Metabolites identified in human AGS gastric cancer cells, negative-ion LC-MS

AGS is a human gastric adenocarcinoma cell line. Untreated cells and cells exposed to Ferulasong A, a natural compound isolated from the plant Ferula songarica and studied for antitumour activity, were extracted with cold methanol-water and analysed by reversed-phase liquid chromatography with tandem mass spectrometry in negative ion mode. The list gives the metabolites identified across all samples together, without amounts.

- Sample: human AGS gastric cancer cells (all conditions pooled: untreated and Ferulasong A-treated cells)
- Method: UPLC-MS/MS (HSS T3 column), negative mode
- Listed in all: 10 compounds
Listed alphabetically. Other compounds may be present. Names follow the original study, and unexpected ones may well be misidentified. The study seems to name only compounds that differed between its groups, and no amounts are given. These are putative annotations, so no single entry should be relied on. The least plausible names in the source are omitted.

- 2-Phosphoglyceric acid
- Deoxyuridine
- GMP
- Malic acid
- N-Acetylalanine
- N-Acetylglutamic acid
- Phosphoserine
- Succinic acid
- Taurine
- UDP-glucuronic acid

The identified names cover central carbon metabolism, including the glycolytic intermediate 2-phosphoglyceric acid and the TCA cycle acids malate and succinate, along with nucleotides and nucleosides such as GMP and deoxyuridine. UDP-glucuronic acid, the donor for glucuronidation and a precursor of glycosaminoglycans, was also identified.